## Polar metabolites in Escherichia coli clinical isolate B36 after 2 h in RPMI 1640 medium

Cells of a bloodstream Escherichia coli isolate were grown overnight in rich broth, moved into RPMI 1640 tissue-culture medium for two hours, then rapidly chilled, washed and extracted. The extracts were derivatized and measured by targeted GC-MS/MS, which detects small polar compounds such as amino acids, organic acids, sugars and sugar phosphates. In this study, cells kept in RPMI serve as the baseline for cells exposed to human serum.

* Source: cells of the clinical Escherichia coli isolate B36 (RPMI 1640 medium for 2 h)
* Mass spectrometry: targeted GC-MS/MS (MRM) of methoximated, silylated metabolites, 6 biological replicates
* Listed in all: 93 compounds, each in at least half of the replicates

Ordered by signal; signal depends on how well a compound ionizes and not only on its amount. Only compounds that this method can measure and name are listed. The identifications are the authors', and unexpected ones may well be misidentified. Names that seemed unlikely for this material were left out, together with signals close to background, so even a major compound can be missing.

1. Phosphate
2. Trehalose
3. Alanine
4. Dimethylglycine
5. Valine
6. Succinic acid
7. Maltose
8. 2-Hydroxyglutaric acid
9. Glucose 6-phosphate
10. Isoleucine
11. Glutamic acid
12. Nicotinamide
13. Leucine
14. Tyrosine
15. Aspartic acid
16. Uracil
17. 2-Aminoadipic acid
18. Glucose
19. Glycine
20. Hypoxanthine
21. Lactic acid
22. Phenylalanine
23. Proline
24. Xanthine
25. Glycerol 3-phosphate
26. Adenine
27. Glycolic acid
28. Pantothenic acid
29. Cysteine
30. Palmitic acid
31. Dihydroxyacetone phosphate
32. Ribose 5-phosphate
33. Serine
34. Fumaric acid
35. Glyceric acid
36. Uridine
37. Stearic acid
38. N-Acetylmannosamine
39. Nicotinic acid
40. Mannose 6-phosphate
41. 2-Phosphoglyceric acid
42. Mannitol
43. Threonine
44. Thymine
45. Malic acid
46. Phosphoenolpyruvic acid
47. Glycerol 2-phosphate
48. Fructose 1-phosphate
49. Fructose
50. Glutaric acid
51. Citric acid
52. Pyruvic acid
53. Myristic acid
54. 2-Aminopimelic acid
55. Caproic acid
56. Phenylacetic acid
57. Cytosine
58. Ribose
59. 4-Hydroxybenzoic acid
60. Sedoheptulose 7-phosphate
61. Lauric acid
62. Homocysteine
63. Phenyllactic acid
64. Inosine
65. Mesaconic acid
66. Citramalic acid
67. beta-Alanine
68. Caprylic acid
69. 2-Oxoglutaric acid
70. Ethanolamine
71. 3-Hydroxybutyric acid
72. myo-Inositol
73. Methionine
74. Arginine
75. 2-Hydroxy-3-methylbutyric acid
76. Cadaverine
77. Palmitoleic acid
78. Guanine
79. Acetylglycine
80. Dihydrouracil
81. Adenosine
82. Arabinose
83. Oleic acid
84. Thymidine
85. Heptadecanoic acid
86. 1-Hexadecanol
87. 4-Aminobenzoic acid
88. Homoserine
89. Erythritol
90. Methylsuccinic acid
91. Lysine
92. N6-Acetyllysine  seen in 4 of 6
93. cis-Aconitic acid

Inorganic phosphate leads the list, followed by the disaccharide trehalose, a known bacterial osmoprotectant, and by amino acids such as alanine, valine and glutamate. Dimethylglycine, another osmolyte, also ranks high. Responses in this kind of assay differ between compounds, so the order is only a rough guide to relative amounts.